Title: PE O-40:6

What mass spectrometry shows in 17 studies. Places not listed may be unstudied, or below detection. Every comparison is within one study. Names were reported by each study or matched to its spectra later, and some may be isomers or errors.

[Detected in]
• blood plasma (Homo sapiens): 4 studies
• blood serum (Homo sapiens): 2 studies
• neuroblastoma PDX-derived organoid cells (Homo sapiens): 1 study
• esophageal squamous cell carcinoma cells (Homo sapiens): 1 study
• brain organoids (Homo sapiens): 1 study
• spleen B cells (Mus musculus): 1 study
• C2C12 cells (Mus musculus): 1 study
• heart (Mus musculus): 1 study
• inner ear (Mus musculus): 1 study
• brown adipose tissue (Mus musculus): 1 study
• cerebral cortex (Mus musculus): 1 study
• liver (Mus musculus): 1 study
• ovary (Mytilus edulis): 1 study
• testis (Mytilus edulis): 1 study